**Lipids in blood plasma of young children in Bangladesh with and without moderate acute malnutrition, negative-ion LC-MS**

Blood plasma was collected from young children in Bangladesh, some with moderate acute malnutrition and some healthy, and lipids were extracted in a single-phase solvent mixture. The extracts were analysed by reverse-phase liquid chromatography and mass spectrometry in negative ion mode, which favours free fatty acids and anionic or acidic lipids. Features were annotated against a spectral library. This list pools both groups of children.

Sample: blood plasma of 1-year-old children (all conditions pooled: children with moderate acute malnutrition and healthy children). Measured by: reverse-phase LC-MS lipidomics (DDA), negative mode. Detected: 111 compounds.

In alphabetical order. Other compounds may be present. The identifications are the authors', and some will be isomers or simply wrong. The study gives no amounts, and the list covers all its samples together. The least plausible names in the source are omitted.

- Arachidic acid
- BA 24:1;O3;T
- BA 24:1;O4;G
- BA 24:1;O4;T
- Behenic acid
- Capric acid
- Caprylic acid
- Cer 18:0;O2/16:0
- Cer 18:1;O2/16:0
- Cer 18:1;O2/18:0
- Cer 18:1;O2/20:0
- Cer 18:1;O2/22:0
- Cer 18:1;O2/23:0
- Cer 18:1;O2/24:0
- Cer 18:1;O2/24:1
- FA 14:1
- FA 16:1
- FA 17:1
- FA 18:1
- FA 18:2
- FA 18:3
- FA 20:1
- FA 20:2
- FA 20:3
- FA 20:4
- FA 20:5
- FA 22:1
- FA 22:4
- FA 22:5
- FA 22:6
- Heptadecanoic acid
- Hex2Cer 34:1;O2
- HexCer 18:1;O2/16:0
- HexCer 18:1;O2/22:0
- HexCer 18:1;O2/23:0
- HexCer 18:1;O2/24:1
- Lauric acid
- LPC 14:0
- LPC 16:0
- LPC 16:1
- LPC 18:0
- LPC 18:1
- LPC 18:2
- LPC 18:3
- LPC 20:1
- LPC 20:2
- LPC 20:3
- LPC 20:4
- LPC 20:5
- LPC 22:5
- LPC 22:6
- LPC O-16:0
- LPC O-16:1
- LPC O-18:1
- LPE 16:0
- LPE 18:0
- LPE 18:1
- LPE 18:2
- LPE 20:4
- LPE 22:6
- LPI 16:0
- LPI 18:0
- LPI 18:1
- LPI 18:2
- LPI 20:4
- Myristic acid
- Palmitic acid
- PC 16:0_18:2
- PC 16:0_20:4
- PC 16:0_22:6
- PC 18:0_18:2
- PC 18:0_20:4
- PC 18:0_22:6
- PC O-16:0_20:4
- PC O-16:1_20:4
- PE 16:0_18:1
- PE 16:0_18:2
- PE 16:0_20:4
- PE 16:0_22:6
- PE 18:0_18:1
- PE 18:0_18:2
- PE 18:0_20:4
- PE 18:0_22:6
- PE 18:1_18:2
- PE O-16:1_18:2
- PE O-16:1_20:4
- PE O-16:1_22:6
- PE O-18:1_18:2
- PE O-18:1_20:4
- PE O-18:1_22:6
- Pentadecanoic acid
- PI 16:0_18:1
- PI 16:0_18:2
- PI 16:0_20:4
- PI 18:0_18:1
- PI 18:0_18:2
- PI 18:0_20:3
- PI 18:0_20:4
- PI 18:0_22:6
- SM 18:1;O2/16:0
- SM 18:1;O2/18:0
- SM 18:1;O2/23:0
- SM 18:1;O2/24:1
- SM 18:2;O2/16:0
- SM 32:1;O2
- SM 36:2;O2
- SM 40:1;O2
- SM 42:3;O2
- ST 27:1;O;S
- Stearic acid
- Tricosanoic acid

The names span free saturated and unsaturated fatty acids from 8 to 23 carbons, lysophospholipids, diacyl and ether-linked phosphatidylcholines and phosphatidylethanolamines, phosphatidylinositols, ceramides, hexosylceramides and sphingomyelins. Taurine- and glycine-conjugated bile acids and a sterol sulfate were also annotated. Because the list contains only names without amounts, it shows what was detected, not how abundant each lipid is.